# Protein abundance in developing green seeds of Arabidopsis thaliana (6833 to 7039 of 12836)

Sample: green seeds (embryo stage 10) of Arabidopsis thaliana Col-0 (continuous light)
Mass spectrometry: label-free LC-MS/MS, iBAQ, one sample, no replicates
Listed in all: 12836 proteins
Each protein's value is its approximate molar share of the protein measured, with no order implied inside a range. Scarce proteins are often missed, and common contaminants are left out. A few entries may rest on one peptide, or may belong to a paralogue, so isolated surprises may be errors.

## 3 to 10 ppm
symbol	protein
A70	Pathogen-associated molecular patterns-induced protein A70
AAO	L-ascorbate oxidase
ABCC4	ABC transporter C family member 4
ADF4	Actin-depolymerizing factor 4
ADF6	Actin-depolymerizing factor 6
ALA7	Probable phospholipid-transporting ATPase 7
AP1M1	AP-1 complex subunit mu-1
APC7	Anaphase-promoting complex subunit 7
APT5	Adenine phosphoribosyltransferase 5
APUM3	Pumilio homolog 3
ARAD2	Probable arabinosyltransferase ARAD2
ARL2	ADP-ribosylation factor-like protein 2
ASHR2	Histone-lysine N-methyltransferase ASHR2
At1g02270	Uncharacterized calcium-binding protein At1g02270
At1g03140	Pre-mRNA-splicing factor 18
At1g04900	Protein arginine methyltransferase NDUFAF7
At1g05430	Uncharacterized protein At1g05430
AT1G07705	
At1g10640	Polygalacturonase
At1g12650	rRNA biogenesis protein RRP36
At1g16740	50S ribosomal protein L20
AT1G24560	
At1g25320	(thale cress) hypothetical protein
At1g26170	ARM repeat superfamily protein
At1g26761	Arabinanase/levansucrase/invertase
At1g26799	S-protein homolog
At1g27290	AT1G27290 protein
At1g27435	Uncharacterized protein
At1g27900	Probable pre-mRNA-splicing factor ATP-dependent RNA helicase DEAH4
At1g29220	Transcriptional regulator family protein
At1g30890	Integral membrane HRF1 family protein
At1g33230	TMPIT-like protein
At1g36280	Adenylosuccinate lyase
At1g44920	T12C22.21 protein
At1g54610	Probable serine/threonine-protein kinase At1g54610
At1g56080	(thale cress) hypothetical protein
At1g62600	Flavin-containing monooxygenase FMO GS-OX-like 4
At1g65000	At1g65000
At1g75980	Single hybrid motif superfamily protein
AT1G78880	
At2g03200	Putative chloroplast nucleoid DNA binding protein
At2g18900	Uncharacterized protein At2g18900
At2g31710	Vacuolar ATPase assembly integral membrane protein VMA21 homolog
At2g34315	AIG1-type G domain-containing protein
At2g35330	Uncharacterized protein At2g35330
At2g35470	At2g35470
At2g37230	Large ribosomal subunit protein mL102 (rPPR5)
At2g38465	Expressed protein
At2g40090	Putative ABC1 protein At2g40090
At2g44210	At2g44210/F4I1.2
At3g01325	At3g01325
At3g02650	Small ribosomal subunit protein mS80 (rPPR6)
At3g05900	Uncharacterized protein
At3g13940	DNA binding / DNA-directed RNA polymerase
At3g15351	Uncharacterized protein
At3g18430	Calcineurin b subunit (Protein phosphatase 2b regulatory subunit)-like protein
At3g20270	Putative BPI/LBP family protein At3g20270
At3g26100	RCC1-like domain-containing protein
At3g26910	AT3G26910 protein
At3g45090	P-loop NTPase domain-containing protein LPA1 homolog 2
At3g47910	USP domain-containing protein
At3g54080	Legume lectin domain-containing protein
At3g54780	Zinc finger (C3HC4-type RING finger) family protein
AT3G59820	
AT3G60310	
At4g01590	DNA-directed RNA polymerase III subunit
At4g01650	Polyketide cyclase / dehydrase and lipid transport protein
At4g08240	At4g08240
At4g13530	(thale cress) hypothetical protein
At4g18530	Lysine ketoglutarate reductase trans-splicing-like protein, putative (DUF707)
At4g22050	Peptidase A1 domain-containing protein
At4g22320	Golgin family A protein
At4g23420	NAD(P)-binding Rossmann-fold superfamily protein
At4g31170	non-specific serine/threonine protein kinase
At4g31440	Transcriptional regulator of RNA polII, SAGA, subunit
At4g32390	Probable sugar phosphate/phosphate translocator At4g32390
At4g33140	AT4g33140/F4I10_70
AT4G36980	
At4g37020	Uncharacterized protein
At4g40050	Signal transducer, putative (DUF3550/UPF0682)
At5g02230	Haloacid dehalogenase-like hydrolase (HAD) superfamily protein
At5g05200	Uncharacterized aarF domain-containing protein kinase At5g05200, chloroplastic
At5g08440	Transmembrane protein
At5g13310	(thale cress) hypothetical protein
At5g14600	tRNA (adenine(58)-N(1))-methyltransferase
At5g18470	Bulb-type lectin domain-containing protein
At5g20045	Transmembrane protein
AT5G23850	
At5g37590	Tetratricopeptide repeat (TPR)-like superfamily protein
At5g37690	GDSL esterase/lipase At5g37690
At5g37710	Alpha/beta-Hydrolases superfamily protein
AT5G42000	
AT5G43770	
AT5G44000	GST C-terminal domain-containing protein
At5g44480	Putative UDP-arabinose 4-epimerase 4
At5g47570	NADH dehydrogenase [ubiquinone] 1 beta subcomplex subunit 8, mitochondrial
AT5G48240	
At5g49110	Fanconi anemia group I-like protein
At5g49580	J domain-containing protein
At5g52370	28S ribosomal S34 protein
At5g53310	(thale cress) hypothetical protein
At5g58880	LRR protein
At5g58950	At5g58950
At5g63410	Protein kinase domain-containing protein
At5g65180	AT5G65180 protein
At5g65910	BSD domain-containing protein
ATAB2	Protein TAB2 homolog, chloroplastic
ATI2	ATG8-interacting protein 2
ATR3	NADPH-dependent diflavin oxidoreductase 1
BBD1	Bifunctional nuclease 1
BET12	Bet1-like SNARE 1-2
BHLH13	Transcription factor bHLH13
BIO3-BIO1	Bifunctional dethiobiotin synthetase/7,8-diamino-pelargonic acid aminotransferase, mitochondrial
BPM4	BTB/POZ and MATH domain-containing protein 4
BRI1	Protein BRASSINOSTEROID INSENSITIVE 1
BSK3	Serine/threonine-protein kinase BSK3
CBSDUF1	DUF21 domain-containing protein At4g14240
CBSDUF2	DUF21 domain-containing protein At4g14230
CER16	Protein ECERIFERUM 16
CHR12	Probable ATP-dependent DNA helicase CHR12
CIPK8	CBL-interacting serine/threonine-protein kinase 8
CKL5	Casein kinase 1-like protein 5
CPK10	Calcium-dependent protein kinase 10
CPK9	Calcium-dependent protein kinase 9
CPL1	RNA polymerase II C-terminal domain phosphatase-like 1
CRL	Chromophore lyase CRL, chloroplastic
CRRSP38	Cysteine-rich repeat secretory protein 38
CS26	S-sulfo-L-cysteine synthase (O-acetyl-L-serine-dependent), chloroplastic
CSLA9	Glucomannan 4-beta-mannosyltransferase 9
CYP78A9	Cytochrome P450 78A9
CYP81D8	
D6PKL3	Serine/threonine-protein kinase D6PKL3
DDA1	DET1- and DDB1-associated protein 1
DGK1	Diacylglycerol kinase 1
DRP1B	Phragmoplastin DRP1B
EMB1796	Pentatricopeptide repeat-containing protein At3g49240, mitochondrial
ENAP1	Trihelix transcription factor ENAP1
ERD3	Probable methyltransferase PMT21
EXL5	Protein EXORDIUM-like 5
FHA2	FHA domain-containing protein FHA2
FPP7	Filament-like plant protein 7
GLY1	Glycerol-3-phosphate dehydrogenase [NAD(+)] 2, chloroplastic
GOS11	Golgi SNAP receptor complex member 1-1
HUA1	Zinc finger CCCH domain-containing protein 37
IDD4	Protein indeterminate-domain 4, chloroplastic
IQD32	Protein IQ-DOMAIN 32
IRX10L	Probable beta-1,4-xylosyltransferase IRX10L
KCS1	3-ketoacyl-CoA synthase 1
KIN14A	Kinesin-like protein KIN-14A
KIN14J	Kinesin-like protein KIN-14J
KLCR3	Protein KINESIN LIGHT CHAIN-RELATED 3
MCM4	DNA replication licensing factor MCM4
MCTP16	Multiple C2 domain and transmembrane region protein 16
MFDR	NADPH:adrenodoxin oxidoreductase, mitochondrial
MINE1	Cell division topological specificity factor homolog, chloroplastic
MLO1	MLO-like protein 1
MPK20	Mitogen-activated protein kinase 20
MTN2	5'-methylthioadenosine/S-adenosylhomocysteine nucleosidase
NFYA1	Nuclear transcription factor Y subunit A-1
NIFU5	NifU-like protein 5, mitochondrial
NUP88	Nuclear pore complex protein NUP88
OPR2	12-oxophytodienoate reductase 2
PAE6	Pectin acetylesterase 6
PAH2	Phosphatidate phosphatase PAH2
PAT16	Probable protein S-acyltransferase 16
PDE318	
PDLP3	Plasmodesmata-located protein 3
PDS5E	Sister chromatid cohesion protein PDS5 homolog E
PEX16	Peroxisome biogenesis protein 16
PIP5K6	Phosphatidylinositol 4-phosphate 5-kinase 6
PLA2-ALPHA	Phospholipase A2-alpha
PRA1E	PRA1 family protein E
PREP2	Presequence protease 2, chloroplastic/mitochondrial
PRMT16	Protein arginine N-methyltransferase 1.6
PTAC14	Protein PLASTID TRANSCRIPTIONALLY ACTIVE 14
PYL3	Abscisic acid receptor PYL3
REIL2	Cytoplasmic 60S subunit biogenesis factor REI1 homolog 2
RIN2	E3 ubiquitin protein ligase RIN2
RPL3B	Large ribosomal subunit protein uL3m
RPS10	Small ribosomal subunit protein uS10m
RPS15AE	Small ribosomal subunit protein uS8my
S-RBP11	Small RNA-binding protein 11, chloroplastic
SAT2	Serine acetyltransferase 2
SDE3	Probable RNA helicase SDE3
SECE1	Preprotein translocase subunit SECE1
SLK2	Probable transcriptional regulator SLK2
SMC4	Structural maintenance of chromosomes protein 4
SPHK1	Sphingosine kinase 1
SPP3A	Probable sucrose-phosphatase 3a
SPY	Probable UDP-N-acetylglucosamine--peptide N-acetylglucosaminyltransferase SPINDLY
SYP42	Syntaxin-42
TFCD	Tubulin-folding cofactor D
TGA2	Transcription factor TGA2
TON2	Probable serine/threonine-protein phosphatase 2A regulatory subunit B'' subunit TON2
TOUSLED	Serine/threonine-protein kinase TOUSLED
TPS15	Terpenoid synthase 15
TRM11	
UBC23	Probable ubiquitin-conjugating enzyme E2 23
UDP-GALT1	UDP-galactose transporter 1
URGT1	UDP-rhamnose/UDP-galactose transporter 1
VIII-1	Myosin-1
VIR	Protein virilizer homolog
VPS60-2	Vacuolar protein sorting-associated protein 60.2
WIT2	WPP domain-interacting tail-anchored protein 2
WPP1	WPP domain-containing protein 1
WRKY46	Probable WRKY transcription factor 46
ZDP	Polynucleotide 3'-phosphatase ZDP